**Polar metabolites of human SiHa cervical cancer cells (negative-ion HILIC)**

SiHa is an HPV16-positive human cervical squamous carcinoma cell line. The cells were grown for 48 h in a transwell system without bacteria, then washed and extracted with methanol-water for untargeted LC-MS in negative-ion mode.

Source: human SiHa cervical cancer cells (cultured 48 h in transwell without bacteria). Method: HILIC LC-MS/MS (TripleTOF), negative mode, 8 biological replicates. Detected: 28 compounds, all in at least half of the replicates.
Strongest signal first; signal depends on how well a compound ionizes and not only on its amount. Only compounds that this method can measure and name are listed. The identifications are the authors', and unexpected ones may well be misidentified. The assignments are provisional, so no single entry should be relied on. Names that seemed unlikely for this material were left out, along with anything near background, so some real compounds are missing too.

- Glutathione disulfide
- UDP-N-acetylglucosamine
- Argininosuccinic acid
- UDP-glucose
- Aspartic acid
- NAD+
- Glutamic acid
- Glycerophosphoethanolamine
- Pantothenic acid
- Arginine
- Glucose
- myo-Inositol
- AMP
- Phosphocreatine
- Sedoheptulose 7-phosphate
- Fructose 6-phosphate
- PS 18:0_18:2
- CMP-N-acetylneuraminic acid
- Citrulline
- LPE 18:1
- ADP-ribose
- Histidine
- Taurine
- Creatine
- IMP
- Linoleic acid
- Oleic acid
- Cholesterol sulfate

Glutathione disulfide and the nucleotide sugars UDP-N-acetylglucosamine and UDP-glucose rank near the top, with argininosuccinate, acidic amino acids and NAD+ also prominent. Several glycolytic and pentose phosphate intermediates, including sedoheptulose 7-phosphate and fructose 6-phosphate, were also detected.